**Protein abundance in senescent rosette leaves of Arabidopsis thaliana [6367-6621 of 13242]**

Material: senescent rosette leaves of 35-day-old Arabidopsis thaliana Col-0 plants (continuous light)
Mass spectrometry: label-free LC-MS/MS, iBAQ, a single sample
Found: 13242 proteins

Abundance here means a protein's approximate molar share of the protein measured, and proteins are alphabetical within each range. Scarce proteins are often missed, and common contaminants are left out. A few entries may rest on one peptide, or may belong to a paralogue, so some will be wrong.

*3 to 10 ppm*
{"gene name": "ADF4", "name": "Actin-depolymerizing factor 4"}
{"gene name": "AHL1", "name": "AT-hook motif nuclear-localized protein 1"}
{"gene name": "AIP1-1", "name": "Actin-interacting protein 1-1"}
{"gene name": "ALA3", "name": "Phospholipid-transporting ATPase 3"}
{"gene name": "ALPHA-ADR", "name": "AP-2 complex subunit alpha-1"}
{"gene name": "AMSH1", "name": "AMSH-like ubiquitin thioesterase 1"}
{"gene name": "AP1M1", "name": "AP-1 complex subunit mu-1"}
{"gene name": "APC3", "name": "Calcium-dependent mitochondrial ATP-magnesium/phosphate carrier protein 3"}
{"gene name": "APUM24", "name": "Pumilio homolog 24"}
{"gene name": "APY1", "name": "Apyrase 1"}
{"gene name": "At1g02150", "name": "Pentatricopeptide repeat-containing protein At1g02150"}
{"gene name": "At1g02370", "name": "Pentatricopeptide repeat-containing protein At1g02370, mitochondrial"}
{"gene name": "At1g05320", "name": "Uncharacterized protein At1g05320"}
{"gene name": "At1g07470", "name": "Uncharacterized protein"}
{"gene name": "At1g10380", "name": "non-specific serine/threonine protein kinase"}
{"gene name": "At1g13190", "name": "F3F19.21 protein"}
{"gene name": "At1g14300", "name": "Protein HGH1 homolog"}
{"gene name": "At1g14910", "name": "Putative clathrin assembly protein At1g14910"}
{"gene name": "At1g19860", "name": "Zinc finger CCCH domain-containing protein 6"}
{"gene name": "At1g24267", "name": "BZIP transcription factor, putative (DUF1664)"}
{"gene name": "At1g27150", "name": "T7N9.21"}
{"gene name": "At1g28510", "name": "(thale cress) hypothetical protein"}
{"gene name": "At1g30070", "name": "Calcyclin-binding protein"}
{"gene name": "At1g30300", "name": "(thale cress) hypothetical protein"}
{"gene name": "At1g33680", "name": "KH domain-containing protein"}
{"gene name": "At1g44800", "name": "WAT1-related protein At1g44800"}
{"gene name": "AT1G50120", "name": ""}
{"gene name": "At1g52270", "name": "Uncharacterized protein F19K6.11"}
{"gene name": "At1g52540", "name": "non-specific serine/threonine protein kinase"}
{"gene name": "At1g53040", "name": "tRNA (Met) cytidine acetyltransferase, putative (DUF616)"}
{"gene name": "At1g53400", "name": "AT1G53400 protein"}
{"gene name": "At1g61690", "name": "At1g61690"}
{"gene name": "At1g65150", "name": "T23K8.6"}
{"gene name": "At1g68220", "name": "Aerobic coproporphyrinogen-III oxidase (DUF1218)"}
{"gene name": "At1g71790", "name": "F-actin-capping protein subunit beta"}
{"gene name": "At1g72190", "name": "D-isomer specific 2-hydroxyacid dehydrogenase family protein"}
{"gene name": "At1g74320", "name": "Probable choline kinase 2"}
{"gene name": "At1g75460", "name": "ATP-dependent protease La (LON) domain protein"}
{"gene name": "At1g76060", "name": "Uncharacterized protein At1g76060"}
{"gene name": "At1g76460", "name": "AT1G76460 protein"}
{"gene name": "At1g77260", "name": "Probable methyltransferase PMT10"}
{"gene name": "At1g77840", "name": "Probable eukaryotic translation initiation factor 5-2"}
{"gene name": "At1g78070", "name": "Transducin/WD40 repeat-like superfamily protein"}
{"gene name": "At2g25530", "name": "AFG1-like ATPase family protein"}
{"gene name": "At2g25910", "name": "3'-5' exonuclease domain-containing protein / K homology domain-containing protein / KH domain-containing protein"}
{"gene name": "At2g32850", "name": "non-specific serine/threonine protein kinase"}
{"gene name": "At2g33850", "name": "(thale cress) hypothetical protein"}
{"gene name": "At2g35540", "name": "J domain-containing protein"}
{"gene name": "At2g37680", "name": "Glucose-induced degradation-like protein"}
{"gene name": "At2g40230", "name": "(thale cress) hypothetical protein"}
{"gene name": "At2g41950", "name": "At2g41950/T6D20.26"}
{"gene name": "At2g46000", "name": "At2g46000"}
{"gene name": "At3g01590", "name": "glucose-6-phosphate 1-epimerase"}
{"gene name": "At3g01920", "name": "Threonylcarbamoyl-AMP synthase"}
{"gene name": "At3g02420", "name": "AT3g02420/F16B3_5"}
{"gene name": "At3g03060", "name": "AAA+ ATPase domain-containing protein"}
{"gene name": "At3g03305", "name": "Putative metallophosphoesterase At3g03305"}
{"gene name": "At3g03570", "name": "(thale cress) hypothetical protein"}
{"gene name": "At3g04020", "name": "DUF2470 domain-containing protein"}
{"gene name": "At3g06610", "name": "DNA-binding enhancer protein-like protein"}
{"gene name": "At3g07790", "name": "(thale cress) hypothetical protein"}
{"gene name": "At3g08960", "name": "ARM repeat superfamily protein"}
{"gene name": "At3g08980", "name": "Mitochondrial inner membrane protease subunit 2"}
{"gene name": "At3g09860", "name": "Uncharacterized protein"}
{"gene name": "At3g12590", "name": "Uncharacterized protein"}
{"gene name": "At3g13950", "name": "AT3G13950 protein"}
{"gene name": "At3g15800", "name": "glucan endo-1,3-beta-D-glucosidase"}
{"gene name": "At3g18050", "name": "(thale cress) hypothetical protein"}
{"gene name": "At3g18240", "name": "Small ribosomal subunit protein mS35 mitochondrial conserved domain-containing protein"}
{"gene name": "At3g19553", "name": "Probable polyamine transporter At3g19553"}
{"gene name": "At3g28510", "name": "AAA-ATPase At3g28510"}
{"gene name": "At3g29130", "name": "KxDL motif protein"}
{"gene name": "At3g49320", "name": "Metal-dependent protein hydrolase"}
{"gene name": "At3g51580", "name": "(thale cress) hypothetical protein"}
{"gene name": "At3g55290", "name": "(thale cress) hypothetical protein"}
{"gene name": "At3g56510", "name": "RRM domain-containing protein"}
{"gene name": "At3g58470", "name": "Protein-lysine N-methyltransferase At3g58470"}
{"gene name": "AT3G62840", "name": ""}
{"gene name": "At3g62970", "name": "Zinc finger (C3HC4-type RING finger) family protein"}
{"gene name": "At3g63390", "name": "Uncharacterized protein At3g63390"}
{"gene name": "At4g08300", "name": "WAT1-related protein At4g08300"}
{"gene name": "At4g10110", "name": "At4g10100"}
{"gene name": "AT4G11990", "name": ""}
{"gene name": "AT4G14840", "name": ""}
{"gene name": "At4g16695", "name": "Transmembrane protein"}
{"gene name": "At4g18593", "name": "Probable inactive dual specificity protein phosphatase-like At4g18593"}
{"gene name": "At4g18970", "name": "GDSL esterase/lipase At4g18970"}
{"gene name": "At4g19450", "name": "Major facilitator superfamily protein"}
{"gene name": "At4g23860", "name": "PHD finger protein-like protein"}
{"gene name": "At4g24805", "name": "(thale cress) hypothetical protein"}
{"gene name": "At4g27850", "name": "Glycine-rich protein family"}
{"gene name": "At4g28940", "name": "Phosphorylase superfamily protein"}
{"gene name": "At4g29870", "name": "At4g29870"}
{"gene name": "At4g30780", "name": "ATP-dependent DNA helicase"}
{"gene name": "At4g37090", "name": "Uncharacterized protein"}
{"gene name": "At4g38670", "name": "Thaumatin-like protein"}
{"gene name": "At5g01950", "name": "non-specific serine/threonine protein kinase"}
{"gene name": "At5g05570", "name": "V-SNARE coiled-coil homology domain-containing protein"}
{"gene name": "AT5G08580", "name": ""}
{"gene name": "At5g09880", "name": "Splicing factor-like protein"}
{"gene name": "At5g11970", "name": "ABC family ABC transporter, putative (DUF3511)"}
{"gene name": "At5g12980", "name": "Uncharacterized protein At5g12980"}
{"gene name": "At5g14790", "name": "TOG domain-containing protein"}
{"gene name": "At5g15680", "name": "(thale cress) hypothetical protein"}
{"gene name": "At5g16210", "name": "AT5g16210/T21H19_130"}
{"gene name": "At5g16870", "name": "peptidyl-tRNA hydrolase"}
{"gene name": "AT5G17440", "name": ""}
{"gene name": "At5g19151", "name": "Uncharacterized protein"}
{"gene name": "At5g22120", "name": "Uncharacterized protein At5g22120"}
{"gene name": "At5g22320", "name": "Leucine-rich repeat (LRR) family protein"}
{"gene name": "At5g24450", "name": "Transcription factor IIIC, subunit 5"}
{"gene name": "AT5G38600", "name": ""}
{"gene name": "At5g43745", "name": "Putative ion channel POLLUX-like 2"}
{"gene name": "At5g46580", "name": "Pentatricopeptide repeat-containing protein At5g46580, chloroplastic"}
{"gene name": "AT5G47420", "name": ""}
{"gene name": "At5g49950", "name": "Alpha/beta-Hydrolases superfamily protein"}
{"gene name": "AT5G50310", "name": ""}
{"gene name": "At5g50840", "name": "Alpha-taxilin-like protein"}
{"gene name": "At5g55670", "name": "(thale cress) hypothetical protein"}
{"gene name": "At5g55960", "name": "Transmembrane protein 245"}
{"gene name": "At5g57610", "name": "Protein kinase domain-containing protein"}
{"gene name": "At5g58480", "name": "Glucan endo-1,3-beta-glucosidase 9"}
{"gene name": "At5g66590", "name": "(thale cress) hypothetical protein"}
{"gene name": "ATAB2", "name": "Protein TAB2 homolog, chloroplastic"}
{"gene name": "BAG3", "name": "BAG family molecular chaperone regulator 3"}
{"gene name": "BGAL17", "name": "Beta-galactosidase 17"}
{"gene name": "BLH10", "name": "BEL1-like homeodomain protein 10"}
{"gene name": "BOLA1", "name": "Protein BOLA1, chloroplastic"}
{"gene name": "BRIZ2", "name": "BRAP2 RING ZnF UBP domain-containing protein 2"}
{"gene name": "BZIP16", "name": "bZIP transcription factor 16"}
{"gene name": "CALS12", "name": "Callose synthase 12"}
{"gene name": "CBSDUF7", "name": "DUF21 domain-containing protein At1g47330"}
{"gene name": "CCR4-6", "name": "Carbon catabolite repressor protein 4 homolog 6"}
{"gene name": "CCS", "name": "Copper chaperone for superoxide dismutase, chloroplastic/cytosolic"}
{"gene name": "CCZ1B", "name": "Vacuolar fusion protein CCZ1 homolog B"}
{"gene name": "CDKD-2", "name": "Cyclin-dependent kinase D-2"}
{"gene name": "CID12", "name": "Polyadenylate-binding protein-interacting protein 12"}
{"gene name": "CLC-B", "name": "Chloride channel protein CLC-b"}
{"gene name": "COBL11", "name": "COBRA-like protein 11"}
{"gene name": "CPK1", "name": "Calcium-dependent protein kinase 1"}
{"gene name": "CPSF30", "name": "30-kDa cleavage and polyadenylation specificity factor 30"}
{"gene name": "CRK12", "name": "Putative cysteine-rich receptor-like protein kinase 12"}
{"gene name": "CRK19", "name": "Cysteine-rich receptor-like protein kinase 19"}
{"gene name": "CS26", "name": "S-sulfo-L-cysteine synthase (O-acetyl-L-serine-dependent), chloroplastic"}
{"gene name": "CSTF64", "name": "Cleavage stimulating factor 64"}
{"gene name": "CYP57", "name": "Peptidyl-prolyl cis-trans isomerase CYP57"}
{"gene name": "CYP72A13", "name": "Cytochrome P450 72A13"}
{"gene name": "DCAF1", "name": "DDB1- and CUL4-associated factor homolog 1"}
{"gene name": "DEG15", "name": "Glyoxysomal processing protease, glyoxysomal"}
{"gene name": "DELTA-ADR", "name": "AP-3 complex subunit delta"}
{"gene name": "DLO1", "name": "Protein DMR6-LIKE OXYGENASE 1"}
{"gene name": "DUF2", "name": "DUF724 domain-containing protein 2"}
{"gene name": "ECT3", "name": "YTH domain-containing protein ECT3"}
{"gene name": "EIF(ISO)4G2", "name": "Eukaryotic translation initiation factor isoform 4G-2"}
{"gene name": "ELP2", "name": "Elongator complex protein 2"}
{"gene name": "emb1974", "name": ""}
{"gene name": "EML3", "name": "Protein EMSY-LIKE 3"}
{"gene name": "ENDO4", "name": "Endonuclease 4"}
{"gene name": "FAD2", "name": "Delta(12)-fatty-acid desaturase"}
{"gene name": "FGT1", "name": "Protein FORGETTER 1"}
{"gene name": "FH7", "name": "Formin-like protein 7"}
{"gene name": "FIGL1", "name": "ATPase family AAA domain-containing protein FIGL1"}
{"gene name": "FPGS2", "name": "Folylpolyglutamate synthase"}
{"gene name": "FTIP3", "name": "FT-interacting protein 3"}
{"gene name": "GAE1", "name": "UDP-glucuronate 4-epimerase 1"}
{"gene name": "GIP1", "name": "GBF-interacting protein 1"}
{"gene name": "GOLS4", "name": "Galactinol synthase 4"}
{"gene name": "GOS12", "name": "Golgi SNAP receptor complex member 1-2"}
{"gene name": "GRP23", "name": "Pentatricopeptide repeat-containing protein At1g10270"}
{"gene name": "HAL3A", "name": "Phosphopantothenoylcysteine decarboxylase"}
{"gene name": "HDA15", "name": "Histone deacetylase 15"}
{"gene name": "HDT1", "name": "Histone deacetylase HDT1"}
{"gene name": "HOS1", "name": "E3 ubiquitin-protein ligase HOS1"}
{"gene name": "HST1", "name": "Protein HASTY 1"}
{"gene name": "HVA22F", "name": "HVA22-like protein f"}
{"gene name": "HVA22I", "name": "HVA22-like protein i"}
{"gene name": "IGMT2", "name": "Indole glucosinolate O-methyltransferase 2"}
{"gene name": "ILL6", "name": "IAA-amino acid hydrolase ILR1-like 6"}
{"gene name": "IMPA6", "name": "Importin subunit alpha-6"}
{"gene name": "IPS2", "name": "Inositol-3-phosphate synthase isozyme 2"}
{"gene name": "IRX14", "name": "Beta-1,4-xylosyltransferase IRX14"}
{"gene name": "ISE2", "name": "DExH-box ATP-dependent RNA helicase DExH15 chloroplastic"}
{"gene name": "KIN4C", "name": "Kinesin-like protein KIN-4C"}
{"gene name": "KTI12", "name": "Protein KTI12 homolog"}
{"gene name": "LACS1", "name": "Long chain acyl-CoA synthetase 1"}
{"gene name": "LARP1C", "name": "La-related protein 1C"}
{"gene name": "LIG1", "name": "DNA ligase 1"}
{"gene name": "LRX2", "name": "Leucine-rich repeat extensin-like protein 2"}
{"gene name": "LSG1-2", "name": "GTPase LSG1-2"}
{"gene name": "LTPG16", "name": "Non-specific lipid transfer protein GPI-anchored 16"}
{"gene name": "MANP", "name": "Putative mannan endo-1,4-beta-mannosidase P"}
{"gene name": "MAP2A", "name": "Methionine aminopeptidase 2A"}
{"gene name": "MCD1", "name": "Protein MULTIPLE CHLOROPLAST DIVISION SITE 1"}
{"gene name": "MED8", "name": "Mediator of RNA polymerase II transcription subunit 8"}
{"gene name": "MENB", "name": "1,4-dihydroxy-2-naphthoyl-CoA synthase, peroxisomal"}
{"gene name": "MGL", "name": "Methionine gamma-lyase"}
{"gene name": "MOS4", "name": "Pre-mRNA-splicing factor SPF27 homolog"}
{"gene name": "MSI3", "name": "WD-40 repeat-containing protein MSI3"}
{"gene name": "MSRB9", "name": "Peptide methionine sulfoxide reductase B9"}
{"gene name": "MSSP1", "name": "Monosaccharide-sensing protein 1"}
{"gene name": "NADKC", "name": "Calmodulin calcium-dependent NAD kinase"}
{"gene name": "NHL12", "name": "NDR1/HIN1-like protein 12"}
{"gene name": "NHL2", "name": "NDR1/HIN1-like protein 2"}
{"gene name": "NLE1", "name": "Notchless protein homolog"}
{"gene name": "NLP6", "name": "Protein NLP6"}
{"gene name": "NOI4", "name": "Protein NOI4"}
{"gene name": "OPS", "name": "Protein OCTOPUS"}
{"gene name": "OXA1", "name": "Mitochondrial inner membrane protein OXA1"}
{"gene name": "PAL4", "name": "Phenylalanine ammonia-lyase 4"}
{"gene name": "PAM71-HL", "name": "Protein PAM71-homolog, chloroplastic"}
{"gene name": "PAP15", "name": "Purple acid phosphatase 15"}
{"gene name": "PARG2", "name": "Probable poly(ADP-ribose) glycohydrolase 2"}
{"gene name": "PBL19", "name": "Probable serine/threonine-protein kinase PBL19"}
{"gene name": "PCAP2", "name": "Plasma membrane-associated cation-binding protein 2"}
{"gene name": "PDPK1", "name": "3-phosphoinositide-dependent protein kinase 1"}
{"gene name": "PEX19-2", "name": "Peroxisome biogenesis protein 19-2"}
{"gene name": "PHL7", "name": "Myb family transcription factor PHL7"}
{"gene name": "PHO1-H8", "name": "Phosphate transporter PHO1 homolog 8"}
{"gene name": "PHR1", "name": "Protein PHOSPHATE STARVATION RESPONSE 1"}
{"gene name": "PME34", "name": "Probable pectinesterase/pectinesterase inhibitor 34"}
{"gene name": "PPC6-1", "name": "Probable protein phosphatase 2C 33"}
{"gene name": "PUP1", "name": "Purine permease 1"}
{"gene name": "QSOX1", "name": "Sulfhydryl oxidase 1"}
{"gene name": "RABA5A", "name": "Ras-related protein RABA5a"}
{"gene name": "REM4.1", "name": "Remorin 4.1"}
{"gene name": "RFC2", "name": "Replication factor C subunit 2"}
{"gene name": "RFS6", "name": "Probable galactinol--sucrose galactosyltransferase 6"}
{"gene name": "RGTB1", "name": "Geranylgeranyl transferase type-2 subunit beta 1"}
{"gene name": "RH28", "name": "DEAD-box ATP-dependent RNA helicase 28"}
{"gene name": "RLK902", "name": "Probable inactive receptor kinase RLK902"}
{"gene name": "RPI2", "name": "Probable ribose-5-phosphate isomerase 2"}
{"gene name": "RPL18", "name": "Large ribosomal subunit protein uL18c"}
{"gene name": "rpl32", "name": "Large ribosomal subunit protein bL32c"}
{"gene name": "RPS11B", "name": "Small ribosomal subunit protein uS17y"}
{"gene name": "RPS16B", "name": "Small ribosomal subunit protein uS9y"}
{"gene name": "RPT6B", "name": "26S proteasome regulatory subunit 8 homolog B"}
{"gene name": "RRP6L2", "name": "Protein RRP6-like 2"}
{"gene name": "SEC5B", "name": "Exocyst complex component SEC5B"}
{"gene name": "SFC1", "name": "Mitochondrial succinate-fumarate transporter 1"}
{"gene name": "SIP2-1", "name": "Probable aquaporin SIP2-1"}
{"gene name": "SRK2I", "name": "Serine/threonine-protein kinase SRK2I"}
{"gene name": "STKL1", "name": "Transcription factor STKL1"}
{"gene name": "TCP8", "name": "Transcription factor TCP8"}
{"gene name": "TFCD", "name": "Tubulin-folding cofactor D"}
{"gene name": "TIM14-1", "name": "Mitochondrial import inner membrane translocase subunit TIM14-1"}
{"gene name": "TMK4", "name": "Receptor-like kinase TMK4"}
{"gene name": "TOM7-1", "name": "Mitochondrial import receptor subunit TOM7-1"}
{"gene name": "UGT73C2", "name": "UDP-glycosyltransferase 73C2"}
{"gene name": "UGT76C2", "name": "UDP-glycosyltransferase 76C2"}
{"gene name": "VCR", "name": "Varicose-related protein"}
{"gene name": "VHA-c''2", "name": "V-type proton ATPase subunit c''2"}
{"gene name": "VPS2.3", "name": "Vacuolar protein sorting-associated protein 2 homolog 3"}
{"gene name": "WRKY4", "name": "Probable WRKY transcription factor 4"}
{"gene name": "XTH19", "name": "Xyloglucan endotransglucosylase/hydrolase protein 19"}
{"gene name": "XYN5", "name": "Endo-1,4-beta-xylanase 5"}